# Metabolites in jejunal contents of 21-day-old Bamei piglets given supplementary milk replacer versus sow's milk alone (HILIC, negative ion mode)

Bamei is an indigenous pig breed from Qinghai, China. Sows were randomly split into two groups. In one group the suckling piglets were also offered a commercial milk replacer from day 7 of life, and in the other they received only sow's milk. At 21 days, after a 12-hour fast, piglets of average weight were killed and their jejunal contents were profiled by untargeted HILIC mass spectrometry.

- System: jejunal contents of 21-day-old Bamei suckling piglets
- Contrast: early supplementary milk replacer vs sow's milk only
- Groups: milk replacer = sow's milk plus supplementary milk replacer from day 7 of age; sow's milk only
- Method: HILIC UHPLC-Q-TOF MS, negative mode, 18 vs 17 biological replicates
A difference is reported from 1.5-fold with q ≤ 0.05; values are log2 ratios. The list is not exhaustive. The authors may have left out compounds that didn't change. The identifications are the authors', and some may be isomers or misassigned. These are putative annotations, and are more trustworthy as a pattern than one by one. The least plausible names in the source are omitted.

Of 13 compounds compared, 3 were higher and 6 lower in “milk replacer” than in “sow's milk only”.

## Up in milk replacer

| metabolite | log2 fold change | consistent replicates |
| --- | --- | --- |
| Thymine | +1.7 | 17/18 |
| Genistein | +1.7 | 18/18 |
| Deoxyuridine | +0.6 | 15/18 |

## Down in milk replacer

| compound | log2 fold change | consistent replicates |
| --- | --- | --- |
| 3-Methoxy-4-hydroxyphenylglycol sulfate | -1.6 | 18/18 |
| Muramic acid | -1.6 | 17/18 |
| Inosine | -0.8 | 15/18 |
| Lumichrome | -0.7 | 15/18 |
| Glucose | -0.6 | 15/18 |
| gamma-Linolenic acid | -0.6 | 17/18 |

Genistein, a soy isoflavone, is higher in supplemented piglets, which fits a plant-derived ingredient in the replacer. Muramic acid, a component of bacterial peptidoglycan, is lower. Piglets come from only a few litters per group, so litter and sow effects cannot be fully separated from the diet.